Title: N-Acetyl-S-allylcysteine

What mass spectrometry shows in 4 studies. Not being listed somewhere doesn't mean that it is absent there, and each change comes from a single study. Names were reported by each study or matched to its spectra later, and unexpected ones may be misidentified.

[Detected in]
urine (Homo sapiens) [2 studies]
blood plasma (Homo sapiens) [2 studies]

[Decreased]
urine (spot and 24-h) of adults in an inpatient feeding trial; ultra-processed diet vs unprocessed diet (2 weeks each, crossover): 1.9x (n=20)